# PE O-16:1_22:4

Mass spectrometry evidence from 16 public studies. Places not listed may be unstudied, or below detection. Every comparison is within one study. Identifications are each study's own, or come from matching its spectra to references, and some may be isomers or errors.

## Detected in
- blood serum (Homo sapiens) — 2 studies
- colorectal tumor (Homo sapiens) — 1 study
- breast cancer xenograft (Homo sapiens with Mus musculus) — 1 study
- breast cancer xenograft (Homo sapiens with Mus musculus with Gallus gallus) — 1 study
- LIM1215 cells (Homo sapiens) — 1 study
- OVCAR-8 cells (Homo sapiens) — 1 study
- 786-O cells (Homo sapiens) — 1 study
- cerebral cortex (Homo sapiens) — 1 study
- corpus callosum (Homo sapiens) — 1 study
- bone marrow-derived osteoclasts (Mus musculus) — 1 study
- inguinal white adipose tissue (Mus musculus) — 1 study
- subcutaneous adipose tissue (Mus musculus) — 1 study
- heart (Mus musculus) — 1 study
- kidney (Mus musculus) — 1 study
- liver (Mus musculus) — 1 study
- megakaryocytes (Mus musculus) — 1 study
- skeletal muscle satellite cells (Ovis aries) — 1 study

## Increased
- kidneys of male C57BL/6J mice; ischemia-reperfusion injury (45 days) vs uninjured, young mice: 2.5-fold (n=3)
- kidneys of male C57BL/6J mice; ischemia-reperfusion injury (45 days) vs uninjured, aged mice: 3.1-fold (n=3)
- megakaryocytes from bone marrow of C57BL/6J mice; day 7 thrombopoietin culture vs freshly isolated day 0: 1.8-fold (n=3)
- cultured skeletal muscle satellite cells isolated from longissimus dorsi of 1-day-old Hu sheep; insulin adipogenic induction vs uninduced: 1.6-fold (n=6)

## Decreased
- megakaryocytes from bone marrow of C57BL/6J mice; FSG67 vs DMSO vehicle, both 7 days with thrombopoietin: 2.6-fold (n=3)
- megakaryocytes from bone marrow of C57BL/6J mice; Triacsin C vs DMSO vehicle, both 7 days with thrombopoietin: 2.5-fold (n=3)